Asp-Leu

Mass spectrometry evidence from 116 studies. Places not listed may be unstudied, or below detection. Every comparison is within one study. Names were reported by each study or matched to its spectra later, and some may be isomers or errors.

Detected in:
feces (Mus musculus); 10 studies
feces (Homo sapiens); 8 studies
cecal contents (Mus musculus); 5 studies
rumen fluid (Bos taurus); 3 studies
intestinal contents (Mus musculus); 3 studies
liver (Mus musculus); 3 studies
leaf (Arabidopsis thaliana); 2 studies
leaf (Arabidopsis thaliana with Pseudomonas syringae); 2 studies
urine (Homo sapiens); 2 studies
blood plasma (Homo sapiens); 2 studies
colon contents (Mus musculus); 2 studies
cecal contents (Rattus norvegicus); 2 studies
intestinal contents (Acrossocheilus fasciatus); 1 study
cultured cells (Alexandrium pacificum); 1 study
whole body (Anopheles coluzzii with Plasmodium falciparum); 1 study
hindgut (Apis mellifera); 1 study
abdomen (Apis mellifera); 1 study
leaf (Arachis hypogaea); 1 study
polyp (Aurelia coerulea); 1 study
polyp (Aurelia coerulea with Bacillus paramycoides); 1 study
fruiting body (Auricularia heimuer); 1 study
cultured cells (Auxenochlorella pyrenoidosa); 1 study
rumen fluid (Bos grunniens); 1 study
rectal contents (Bos taurus); 1 study
blood serum (Bos taurus); 1 study
inflorescence (Cannabis sativa); 1 study
skeletal muscle (Capra hircus); 1 study
cultured cells (Chlorella sp.); 1 study
cultured cells (Coscinodiscus granii); 1 study
cultured cells (Coscinodiscus granii with Lagenisma coscinodisci); 1 study
mycelium (Diaporthe nobilis with Bacillus velezensis); 1 study
bulbil (Dioscorea polystachya); 1 study
hepatopancreas (Eriocheir sinensis); 1 study
mycelium (Fusarium oxysporum); 1 study
blood plasma (Gallus gallus); 1 study
blood plasma (Gallus gallus with Mycoplasma synoviae); 1 study
cecal contents (Gallus gallus); 1 study
jejunal contents (Gallus gallus); 1 study
liver (Gallus gallus); 1 study
tuber (Gastrodia elata with Heyndrickxia coagulans); 1 study
leaf (Glycine max); 1 study
root (Glycine max); 1 study
seed (Glycine max); 1 study
stem (Glycine max); 1 study
cultured cells (Hannaella zeae); 1 study
HONE-1 cells (Homo sapiens); 1 study
HCT116 cells (Homo sapiens); 1 study
diabetic foot ulcer (Homo sapiens with Staphylococcus aureus); 1 study
THLE-2 cells (Homo sapiens); 1 study
breast milk (Homo sapiens); 1 study
seminal plasma (Homo sapiens); 1 study
blood serum (Homo sapiens); 1 study
intestinal contents (Larimichthys crocea); 1 study
lung (Mus musculus); 1 study
heart left ventricle (Mus musculus); 1 study
hepatocellular carcinoma (Mus musculus); 1 study
frontal lobe (Mus musculus); 1 study
hippocampus (Mus musculus); 1 study
blood serum (Mus musculus); 1 study
blood plasma (Mus musculus); 1 study
brain (Mus musculus); 1 study
subcutaneous adipose tissue (Mus musculus); 1 study
colonic contents (Mus musculus); 1 study
intestinal contents (Mus musculus with Escherichia coli); 1 study
stomach (Mus musculus); 1 study
rumen fluid (Ovis aries); 1 study
feces (Ovis aries); 1 study
rumen contents (Ovis aries); 1 study
mycelium (Penicillium italicum); 1 study
cultured cells (Proteus mirabilis); 1 study
root (Prunus mume with Prunus persica); 1 study
root (Prunus mume); 1 study
cultured cells (Pseudomonas umsongensis); 1 study
blood serum (Rattus norvegicus); 1 study
feces (Rattus norvegicus); 1 study
liver (Rattus norvegicus); 1 study
cultured cells (Saccharomyces cerevisiae); 1 study
cultured cells (Salmonella enterica); 1 study
liver (Silurus meridionalis); 1 study
intestinal contents (Siniperca chuatsi); 1 study
fruit (Solanum lycopersicum); 1 study
seed (Sorghum bicolor); 1 study
cultured cells (Staphylococcus aureus); 1 study
cervix (Sus scrofa); 1 study
endometrium (Sus scrofa); 1 study
colon contents (Sus scrofa); 1 study
blood serum (Sus scrofa); 1 study
feces (Trachemys scripta elegans); 1 study
cane (Vitis vinifera); 1 study

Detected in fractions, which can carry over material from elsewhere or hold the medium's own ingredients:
cultured cells, culture medium (Akkermansia muciniphila); 1 study
cell suspension culture, soluble fraction (Arabidopsis thaliana); 1 study
flower, culture medium (Dendrobium officinale); 1 study
cultured cells, culture medium (Enterococcus faecium); 1 study
hepatocytes, culture medium (Homo sapiens); 1 study
cultured cells, culture medium (Lacticaseibacillus rhamnosus); 1 study
cultured cells, culture medium (Limosilactobacillus fermentum); 1 study
cultured cells, culture medium (Myxococcus xanthus); 1 study
cultured cells, culture medium (Rhizopus microsporus); 1 study
cultured cells, culture medium (Streptomyces sp. HU2014); 1 study
synthetic bacterial community culture, culture medium (microbial community); 1 study

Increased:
high-fat diet vs normal chow, both under normal light/dark cycle [cecal contents of male C57BL/6J mice]: 3.1× (n=6)
LPS+OVA airway inflammation vs PBS control, females [caecal contents of juvenile BALB/c mice]: 2.1× (n=5)
low florfenicol vs none, both with PLA microplastics [Auxenochlorella pyrenoidosa cells from 60-day co-cultures with lake-water bacteria]: 2.2× (n=3)
DSS-induced colitis vs healthy [feces of mice]: 4.1× (n=9)
P. syringae DC3000 vs mock (72 h), wild type Col-0 [leaves of 5-week-old Arabidopsis thaliana plants (Col-0 background)]: 1.9× (n=4)
P. syringae DC3000 vs mock (72 h), med16 mutant [leaves of 5-week-old Arabidopsis thaliana plants (Col-0 background)]: 2.9× (n=4)
P. syringae DC3000 vs mock (72 h), med18 mutant [leaves of 5-week-old Arabidopsis thaliana plants (Col-0 background)]: 1.7× (n=4)
P. syringae DC3000 vs mock (72 h), cdk8 mutant [leaves of 5-week-old Arabidopsis thaliana plants (Col-0 background)]: 2.8× (n=4); this study has 3 more such comparisons
mild to moderate hepatic steatosis vs healthy liver [liver of 90-week-old Rhode Island Red hens]: 2.2× (n=7)
glutinous cultivar GJH1 vs non-glutinous cultivar BTx623 [developing grains of Sorghum bicolor 32 days after flowering]: 2.7× (n=3)
gonadotropin-treated idiopathic hypogonadotropic hypogonadism vs healthy [seminal plasma of men]: 3.1× (n=13)

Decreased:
liver cirrhosis vs healthy [human blood serum]: 1.9× (n=26)
expansion stage (115 days) vs initiation stage (70 days) [bulbils of field-grown Tiegun yam (Dioscorea polystachya)]: 5.6× (n=6)
maturation stage (about 175-180 days) vs expansion stage (115 days) [bulbils of field-grown Tiegun yam (Dioscorea polystachya)]: 2.7× (n=6)
pvdA deletion vs wild type, both grown with 2.0 mg/L cadmium [cells of Pseudomonas umsongensis strain CR14]: 5.1× (n=6)